## Metabolites in fine roots of field-grown selfheal (Prunella vulgaris) from a grassland biodiversity experiment

Fine roots (under 2 mm) of selfheal, a herb of the mint family, were dug from plots of a long-running grassland biodiversity experiment in Germany, washed free of soil and freeze-dried. The plots differ in how many plant species grow together. Extracts in aqueous methanol were profiled by untargeted reversed-phase LC-MS in positive ion mode, with names assigned computationally from fragmentation spectra.

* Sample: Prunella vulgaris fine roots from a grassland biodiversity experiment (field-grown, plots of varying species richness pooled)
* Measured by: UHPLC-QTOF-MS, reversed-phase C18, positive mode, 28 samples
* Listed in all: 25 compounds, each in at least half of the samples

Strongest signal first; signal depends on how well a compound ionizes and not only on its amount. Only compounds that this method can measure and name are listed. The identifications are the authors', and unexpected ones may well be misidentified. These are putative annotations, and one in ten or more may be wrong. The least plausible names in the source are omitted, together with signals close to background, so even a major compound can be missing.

| rank | metabolite |
| --- | --- |
| 1 | Oleanolic acid |
| 2 | Glutamic acid |
| 3 | Glutamine |
| 4 | LPC 16:0 |
| 5 | LPE 18:2 |
| 6 | LPE 16:0 |
| 7 | LPE 18:3 |
| 8 | 3-O-Feruloylquinic acid |
| 9 | Vanillic acid |
| 10 | LPE 18:1 |
| 11 | 1-O-Sinapoylglucose |
| 12 | LPC 18:3 |
| 13 | 13-HOTrE |
| 14 | Adenine |
| 15 | Arginine |
| 16 | LPE 18:0 |
| 17 | Pantothenic acid |
| 18 | Tyrosine |
| 19 | Aspartic acid |
| 20 | Ferulic acid |
| 21 | Sinapic acid |
| 22 | MGMG 18:2 |
| 23 | Roseoside |
| 24 | Sinapoyl glucoside |
| 25 | Ile-Pro |

Oleanolic acid dominates, far ahead of the next compounds, which are amino acids (glutamic acid, glutamine) and lysophospholipids. Hydroxycinnamate derivatives such as 3-O-feruloylquinic acid and 1-O-sinapoylglucose are also present. Field roots carry attached microbes and mycorrhizal fungi, which may contribute some signal.